Title: Metabolites identified in human myometrium from women with adenomyosis (negative ion mode)

Myometrium, the smooth-muscle wall of the uterus, was taken at hysterectomy from women with adenomyosis. In this condition, endometrial tissue grows into the muscle layer and is accompanied by fibrosis. Paired pieces with and without adenomyotic lesions were extracted in methanol/acetonitrile and profiled by reverse-phase liquid chromatography and mass spectrometry in negative ion mode. The list combines the names reported across all samples.

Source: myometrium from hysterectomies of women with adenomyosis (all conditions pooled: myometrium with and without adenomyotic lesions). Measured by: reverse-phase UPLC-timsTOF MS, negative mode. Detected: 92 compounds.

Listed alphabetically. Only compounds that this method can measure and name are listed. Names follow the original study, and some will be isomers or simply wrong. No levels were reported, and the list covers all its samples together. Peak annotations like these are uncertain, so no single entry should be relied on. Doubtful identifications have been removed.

- 12,13-DiHOME
- 12-HETE
- 13-HODE
- 3-Phosphoglyceric acid
- 5-HETE
- 6-keto-Prostaglandin F1alpha
- 6-Phosphogluconic acid
- 9,10-DiHOME
- 9-OxoODE
- Adenine
- ADP
- ADP-ribose
- Arachidonic acid
- Ascorbic acid
- Azelaic acid
- Bilirubin
- CDP-ethanolamine
- Cholesterol sulfate
- Citric acid
- CMP
- CMP-N-acetylneuraminic acid
- Dehydroepiandrosterone sulfate
- Docosahexaenoic acid
- FA 20:3
- FA 22:4
- FA 22:5
- FMN
- Fructose 1,6-bisphosphate
- gamma-Glu-Glu
- gamma-Glu-Leu
- GDP-fucose
- Gluconic acid
- Glucose 1-phosphate
- Glutamic acid
- Glutathione
- Glutathione disulfide
- Glycerol 3-phosphate
- GMP
- Guanosine
- Heptadecanoic acid
- Histidine
- Hydroxyphenyllactic acid
- Hypoxanthine
- Indolelactic acid
- Indoxyl sulfate
- Inosine
- Leu-Phe
- LPA 18:0
- LPE 16:0
- LPE 16:1
- LPE 18:0
- LPE 18:1
- LPE 18:2
- LPE 20:3
- LPE 20:4
- LPE 22:4
- LPE 22:5
- LPE 22:6
- LPI 18:2
- LPS 18:1
- LPS 20:4
- LPS 22:6
- N-Acetylaspartic acid
- N-Acetylglucosamine 1-phosphate
- N-Acetylneuraminic acid
- NADH
- Palmitic acid
- Pantothenic acid
- PE 16:0_18:1
- PE 18:0_20:4
- PE O-38:7
- PE P-16:0/20:4
- PG 16:0_18:1
- Phe-Gly
- Phenylalanine
- Pro-Asp
- Pro-Leu
- PS 18:0_22:6
- Ribose 5-phosphate
- S-Adenosylhomocysteine
- Sedoheptulose 7-phosphate
- Ser-Ile
- Taurine
- Tryptophan
- Tyrosine
- UDP-galactose
- UDP-N-acetylglucosamine
- UMP
- Uric acid
- Uridine
- Xanthine
- Xanthosine

The names span central carbon metabolism (glycolytic and pentose phosphate intermediates such as fructose 1,6-bisphosphate, 6-phosphogluconic acid and sedoheptulose 7-phosphate), nucleotides and sugar nucleotides, and glutathione in both its reduced and oxidized forms. There are many lysophosphatidylethanolamines and arachidonic-acid-derived oxylipins, including 5-HETE, 12-HETE and 6-keto-prostaglandin F1alpha, a stable product of prostacyclin. Because the tissue holds blood, circulating compounds such as indoxyl sulfate and bilirubin may partly come from plasma.